**Galactolipids detected in positive ion mode in ethanolic extracts of Limnospira platensis biomass**

Dry commercial biomass of the cyanobacterium Limnospira platensis was pretreated by freeze-thaw cycles and sonication, freeze-dried and extracted with pressurised hot ethanol. The extract was analysed by reversed-phase liquid chromatography–tandem mass spectrometry in positive ion mode, in which neutral glycolipids form adduct ions. Cyanobacterial membranes consist mainly of galactolipids, sulfolipid and phosphatidylglycerol rather than the phospholipids of eukaryotes.

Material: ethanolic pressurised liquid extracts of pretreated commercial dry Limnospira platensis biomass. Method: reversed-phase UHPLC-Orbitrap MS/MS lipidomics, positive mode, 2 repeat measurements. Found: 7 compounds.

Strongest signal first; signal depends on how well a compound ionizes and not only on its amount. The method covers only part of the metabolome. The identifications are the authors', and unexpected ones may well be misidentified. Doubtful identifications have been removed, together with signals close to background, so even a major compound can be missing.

  DGDG 16:0_18:3
  DGDG 16:0_18:2
  MGDG 16:0_16:0
  DGDG 16:1_18:3
  MGDG 16:0_18:1
  MGDG 18:2_18:2
  DGDG 18:1_18:3

The list consists of mono- and digalactosyl diacylglycerols, most pairing a 16-carbon chain with an 18-carbon chain. The leading species, DGDG 16:0_18:3, carries a trienoic C18 chain; the annotation does not distinguish γ- from α-linolenic acid. Replicates are repeat injections of extracts from a single commercial biomass lot.